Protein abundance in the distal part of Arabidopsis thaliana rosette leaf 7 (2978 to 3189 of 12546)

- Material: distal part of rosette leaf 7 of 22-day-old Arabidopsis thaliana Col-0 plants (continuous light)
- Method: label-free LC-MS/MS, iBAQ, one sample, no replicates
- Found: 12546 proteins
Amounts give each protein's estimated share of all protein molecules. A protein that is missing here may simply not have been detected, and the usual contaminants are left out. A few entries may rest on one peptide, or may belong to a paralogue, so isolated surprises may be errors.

MTK (Methylthioribose kinase): 30 ppm; ALDH2B7 (Aldehyde dehydrogenase family 2 member B7, mitochondrial): 30 ppm; At1g21080 (At1g21080/T22I11_9): 30 ppm; RPL21M (Large ribosomal subunit protein bL21m): 29 ppm; PDAT1 (Phospholipid:diacylglycerol acyltransferase 1): 29 ppm; HON5: 29 ppm; At4g10000 (Thioredoxin family protein): 29 ppm; ABCB25 (ABC transporter B family member 25, mitochondrial): 29 ppm; FHY1 (Flavin mononucleotide hydrolase 1, chloroplatic): 29 ppm; RIBA2 (Monofunctional riboflavin biosynthesis protein RIBA 2, chloroplastic): 29 ppm; PANK2 (Pantothenate kinase 2): 29 ppm; RER3 (Protein RETICULATA-RELATED 3, chloroplastic): 29 ppm; PTAC2 (Pentatricopeptide repeat-containing protein At1g74850, chloroplastic): 29 ppm; UGT74D1 (UDP-glycosyltransferase 74D1): 29 ppm; At2g18770 (Signal recognition particle receptor subunit beta): 29 ppm; DAPB3 (Dihydrodipicolinate reductase-like protein CRR1, chloroplastic): 29 ppm; At1g55090 (Glutamine-dependent NAD(+) synthetase): 29 ppm; NOL (Chlorophyll(ide) b reductase NOL, chloroplastic): 29 ppm; At3g05280 (Protein YIP): 29 ppm; VAMP726 (Putative vesicle-associated membrane protein 726): 29 ppm.
At4g20150 (Excitatory amino acid transporter): 29 ppm; INVE (Alkaline/neutral invertase E, chloroplastic): 29 ppm; PAL1 (Phenylalanine ammonia-lyase 1): 29 ppm; TIM13 (Mitochondrial import inner membrane translocase subunit TIM13): 29 ppm; At1g51160 (Trafficking protein particle complex subunit): 29 ppm; AT2G47960: 29 ppm; HON4: 29 ppm; At2g02400 (NAD(P)-binding Rossmann-fold superfamily protein): 29 ppm; SECE1 (Preprotein translocase subunit SECE1): 29 ppm; CLPF (Clp protease adapter protein ClpF, chloroplastic): 29 ppm; SAD2 (Importin beta-like SAD2): 29 ppm; At4g22360 (SWIB complex BAF60b domain-containing protein): 29 ppm; PUX10 (Plant UBX domain-containing protein 10): 29 ppm; At5g62930 (GDSL esterase/lipase At5g62930): 29 ppm; LRR-RLK (Probable leucine-rich repeat receptor-like serine/threonine-protein kinase At3g14840): 29 ppm; At1g79720 ((thale cress) hypothetical protein): 29 ppm; SEC8 (Exocyst complex component SEC8): 29 ppm; TBL26 (Protein trichome birefringence-like 26): 29 ppm; SYT5 (Synaptotagmin-5): 29 ppm; LTO1 (Thiol-disulfide oxidoreductase LTO1): 29 ppm.
CUL1 (Cullin-1): 29 ppm; At4g34500 (Probable receptor-like serine/threonine-protein kinase At4g34500): 29 ppm; At4g26860 (Pyridoxal phosphate homeostasis protein): 29 ppm; HSP70-16 (Heat shock 70 kDa protein 16): 29 ppm; At5g11330 (FAD-binding domain-containing protein): 29 ppm; At1g64680 (At1g64680): 29 ppm; PTAC10 (Protein PLASTID TRANSCRIPTIONALLY ACTIVE 10): 29 ppm; AGO4 (Protein argonaute 4): 29 ppm; CSN8 (COP9 signalosome complex subunit 8): 29 ppm; At1g13820 (Alpha/beta-Hydrolases superfamily protein): 29 ppm; At5g64130 ((thale cress) hypothetical protein): 29 ppm; At5g04710 (aspartyl aminopeptidase): 29 ppm; At2g25430 (Putative clathrin assembly protein At2g25430): 29 ppm; PEX22 (Peroxisome biogenesis protein 22): 29 ppm; At5g46420 (Uncharacterized protein At5g46420): 29 ppm; At4g12980 (Cytochrome b561 and DOMON domain-containing protein At4g12980): 29 ppm; WCRKC1 (Thioredoxin-like 3-1, chloroplastic): 28 ppm; LACS1 (Long chain acyl-CoA synthetase 1): 28 ppm; BIG3 (Brefeldin A-inhibited guanine nucleotide-exchange protein 3): 28 ppm; GAUT1 (Polygalacturonate 4-alpha-galacturonosyltransferase): 28 ppm.
At5g67630 (RuvB-like helicase): 28 ppm; P4H7 (Probable prolyl 4-hydroxylase 7): 28 ppm; BGAL10 (Beta-galactosidase 10): 28 ppm; JAL22 (Jacalin-related lectin 22): 28 ppm; RANBP1C (Ran-binding protein 1 homolog c): 28 ppm; EDS1 (Protein EDS1): 28 ppm; YBEY (Endoribonuclease YBEY, chloroplastic): 28 ppm; APL3 (Glucose-1-phosphate adenylyltransferase large subunit 3, chloroplastic): 28 ppm; At5g10730 (NAD(P)-binding domain-containing protein): 28 ppm; CCR4-1 (Carbon catabolite repressor protein 4 homolog 1): 28 ppm; OTU5 (OVARIAN TUMOR DOMAIN-containing deubiquitinating enzyme 5): 28 ppm; At5g46070 (Uncharacterized protein At5g46070): 28 ppm; FTSHI2 (Probable inactive ATP-dependent zinc metalloprotease FTSHI 2, chloroplastic): 28 ppm; ECT2 (YTH domain-containing protein ECT2): 28 ppm; SSL3 (Protein STRICTOSIDINE SYNTHASE-LIKE 3): 28 ppm; At2g07360 (Uncharacterized protein At2g07360): 28 ppm; At1g31850 (Probable methyltransferase PMT20): 28 ppm; At1g61730 (Probable transcription factor At1g61730): 28 ppm; SSL7 (Protein STRICTOSIDINE SYNTHASE-LIKE 7): 28 ppm; PSD3 (Phosphatidylserine decarboxylase proenzyme 3): 28 ppm.
AGD8 (Probable ADP-ribosylation factor GTPase-activating protein AGD8): 28 ppm; FMOGS-OX1 (Flavin-containing monooxygenase FMO GS-OX1): 28 ppm; At3g03070 (NADH dehydrogenase [ubiquinone] iron-sulfur protein 6, mitochondrial): 28 ppm; At1g28350 (Tyrosine--tRNA ligase 2, cytoplasmic): 28 ppm; LPA2 (Protein LPA2): 28 ppm; At3g07300 (Translation initiation factor eIF2B subunit beta): 28 ppm; CRR41 (Protein CHLORORESPIRATORY REDUCTION 41, chloroplastic): 28 ppm; RBG3 (Glycine-rich RNA-binding protein 3, mitochondrial): 28 ppm; PRP8A (Pre-mRNA-processing-splicing factor 8A): 28 ppm; At1g33610 (Uncharacterized protein): 28 ppm; At3g51660 (LS1-like protein): 28 ppm; XCP2 (Cysteine protease XCP2): 28 ppm; SOT11 (Cytosolic sulfotransferase 11): 28 ppm; RPL10AC (Large ribosomal subunit protein uL1x): 28 ppm; PLIM2A (LIM domain-containing protein PLIM2a): 28 ppm; At1g44820 (At1g44820): 28 ppm; PAF2 (Proteasome subunit alpha type-1-B): 28 ppm; UBC13 (Ubiquitin-conjugating enzyme E2 13): 27 ppm; NSI (GCN5-related N-acetyltransferase 2, chloroplastic): 27 ppm; At4g32130 (ER membrane protein complex subunit 7 homolog): 27 ppm.
XBCP3: 27 ppm; UGT71C4 (Flavonol 3-O-glucosyltransferase UGT71C4): 27 ppm; LSG1-2 (GTPase LSG1-2): 27 ppm; At5g24460 (Uncharacterized protein): 27 ppm; At5g67150 (HXXXD-type acyl-transferase family protein): 27 ppm; NAT6 (Nucleobase-ascorbate transporter 6): 27 ppm; APX6 (Putative L-ascorbate peroxidase 6): 27 ppm; SEC6 (Exocyst complex component SEC6): 27 ppm; FKBP17-1 (Peptidyl-prolyl cis-trans isomerase FKBP17-1, chloroplastic): 27 ppm; At3g48460 (GDSL esterase/lipase At3g48460): 27 ppm; TMN2 (Transmembrane 9 superfamily member 2): 27 ppm; URH1 (Uridine nucleosidase 1): 27 ppm; At3g44150 (Expp1 protein): 27 ppm; At3g47000 (Glycosyl hydrolase family protein): 27 ppm; TFCA (Tubulin-folding cofactor A): 27 ppm; AT2G30000: 27 ppm; At1g50575 ((thale cress) hypothetical protein): 27 ppm; GSNAP (Gamma-soluble NSF attachment protein): 27 ppm; SRK2G (Serine/threonine-protein kinase SRK2G): 27 ppm; At5g02890 (HXXXD-type acyl-transferase family protein): 27 ppm.
RLK902 (Probable inactive receptor kinase RLK902): 27 ppm; At5g03460 ((thale cress) hypothetical protein): 27 ppm; HSBP (Heat shock factor-binding protein): 27 ppm; DEK4 (DEK domain-containing chromatin-associated protein 4): 27 ppm; PIP2-3 (Aquaporin PIP2-3): 27 ppm; UGT85A2 (UDP-glycosyltransferase 85A2): 27 ppm; CPSF73-I (Cleavage and polyadenylation specificity factor subunit 3-I): 27 ppm; PDE338 (Protein PIGMENT DEFECTIVE 338, chloroplastic): 27 ppm; PRMT10 (Protein arginine N-methyltransferase PRMT10): 27 ppm; AT4G30720: 27 ppm; RPL18AD (Large ribosomal subunit protein eL20w): 27 ppm; CESA1 (Cellulose synthase A catalytic subunit 1 [UDP-forming]): 27 ppm; AGO1 (Protein argonaute 1): 27 ppm; At1g67680 (Signal recognition particle subunit SRP72): 27 ppm; GAMMA-ADR (AP-1 complex subunit gamma-1): 27 ppm; At1g79260 (Peroxynitrite isomerase Rv2717c): 27 ppm; DABB1 (Stress-response A/B barrel domain-containing protein DABB1): 27 ppm; At5g64030 (Probable methyltransferase PMT26): 27 ppm; At4g01700 (Glycoside hydrolase family 19 catalytic domain-containing protein): 27 ppm; At5g03900 (Uncharacterized protein At5g03900, chloroplastic): 27 ppm.
PTEN2A (Phosphatidylinositol 3,4,5-trisphosphate 3-phosphatase and protein-tyrosine-phosphatase PTEN2A): 27 ppm; At1g03400 (1-aminocyclopropane-1-carboxylate oxidase homolog 4): 27 ppm; At3g01980 (NAD(P)-binding Rossmann-fold superfamily protein): 27 ppm; At3g07640 ((thale cress) hypothetical protein): 27 ppm; ENODL13 (Early nodulin-like protein 13): 26 ppm; NIFU4 (NifU-like protein 4, mitochondrial): 26 ppm; FTSHI4 (Probable inactive ATP-dependent zinc metalloprotease FTSHI 4, chloroplastic): 26 ppm; At5g04885 (Uncharacterized protein At5g04885): 26 ppm; At1g30470 (SIT4 phosphatase-associated family protein): 26 ppm; PDK ([Pyruvate dehydrogenase (acetyl-transferring)] kinase, mitochondrial): 26 ppm; ETFB (Electron transfer flavoprotein subunit beta, mitochondrial): 26 ppm; KAI2 (Probable esterase KAI2): 26 ppm; CRWN1 (Protein CROWDED NUCLEI 1): 26 ppm; PRS3 (Ribose-phosphate pyrophosphokinase 3, chloroplastic): 26 ppm; NUP98A (Nuclear pore complex protein NUP98A): 26 ppm; RPL26B (Large ribosomal subunit protein uL24y): 26 ppm; At3g06035 (Uncharacterized GPI-anchored protein At3g06035): 26 ppm; PIRL9 (Plant intracellular Ras-group-related LRR protein 9): 26 ppm; SCL30A (Serine/arginine-rich SC35-like splicing factor SCL30A): 26 ppm; RBP47A (Polyadenylate-binding protein RBP47A): 26 ppm.
IQD2 (Protein IQ-DOMAIN 2): 26 ppm; NUDT23 (Nudix hydrolase 23, chloroplastic): 26 ppm; At3g47590 (Alpha/beta-Hydrolases superfamily protein): 26 ppm; PLR1 (Pyridoxal reductase, chloroplastic): 26 ppm; MOCS2 (Molybdopterin synthase catalytic subunit): 26 ppm; CYP72A11 (Cytochrome P450 72A11): 26 ppm; At1g66680 (AR401): 26 ppm; SGPP (Haloacid dehalogenase-like hydrolase domain-containing protein Sgpp): 26 ppm; B'KAPPA (Serine/threonine protein phosphatase 2A 57 kDa regulatory subunit B' kappa isoform): 26 ppm; LA1 (La protein 1): 26 ppm; At3g18430 (Calcineurin b subunit (Protein phosphatase 2b regulatory subunit)-like protein): 26 ppm; NUDT19 (Nudix hydrolase 19, chloroplastic): 26 ppm; FLA16 (Fasciclin-like arabinogalactan protein 16): 26 ppm; IVD (Isovaleryl-CoA dehydrogenase, mitochondrial): 26 ppm; PME61 (Probable pectinesterase/pectinesterase inhibitor 61): 26 ppm; UPF1 (Regulator of nonsense transcripts 1 homolog): 26 ppm; CML49 (Probable calcium-binding protein CML49): 26 ppm; RPN13 (26S proteasome regulatory subunit RPN13): 26 ppm; SNX1 (Sorting nexin 1): 26 ppm; PER71 (Peroxidase 71): 26 ppm.
At3g44380 (Water stress and hypersensitive response domain-containing protein): 26 ppm; At4g19880 (Uncharacterized protein At4g19880): 26 ppm; DRP3B (Dynamin-related protein 3B): 26 ppm; VPS33 (Vacuolar protein-sorting-associated protein 33 homolog): 26 ppm; HEL (Hevein-like preproprotein): 26 ppm; At4g32930 (Uncharacterized protein): 26 ppm; NUDT14 (Nudix hydrolase 14, chloroplastic): 26 ppm; At5g06430 (Uncharacterized protein At5g06430): 26 ppm; CBSDUF1 (DUF21 domain-containing protein At4g14240): 26 ppm; At1g19110 (Inter-alpha-trypsin inhibitor heavy chain-like protein): 26 ppm; PLDGAMMA1 (Phospholipase D gamma 1): 26 ppm; AMPD (AMP deaminase): 26 ppm; ETFA (Electron transfer flavoprotein subunit alpha, mitochondrial): 26 ppm; At5g57170 (L-dopachrome isomerase): 26 ppm; CCB3 (Protein COFACTOR ASSEMBLY OF COMPLEX C SUBUNIT B CCB3, chloroplastic): 26 ppm; EIF4B2 (Eukaryotic translation initiation factor 4B2): 26 ppm; AT4G39040: 26 ppm; P4H10 (Probable prolyl 4-hydroxylase 10): 26 ppm; GLCNAC1PUT1 (UDP-N-acetylglucosamine diphosphorylase 1): 26 ppm; NUP50A (Nuclear pore complex protein NUP50A): 26 ppm.
At5g14540 (AT5G14540 protein): 26 ppm; LPAT2 (1-acyl-sn-glycerol-3-phosphate acyltransferase 2): 26 ppm; SARD4 (Protein SAR DEFICIENT 4): 26 ppm; UBC27 (Ubiquitin-conjugating enzyme E2 27): 26 ppm; At5g07340 (Calnexin homolog 2): 26 ppm; At1g27030 (2-oxoadipate dioxygenase/decarboxylase): 26 ppm; VAMP714 (Vesicle-associated membrane protein 714): 26 ppm; FTSH12 (ATP-dependent zinc metalloprotease FTSH 12, chloroplastic): 26 ppm; TMK4 (Receptor-like kinase TMK4): 26 ppm; At5g55610 (Isopentenyl-diphosphate delta-isomerase): 26 ppm; AT5G11720: 26 ppm; THIM (Hydroxyethylthiazole kinase): 26 ppm.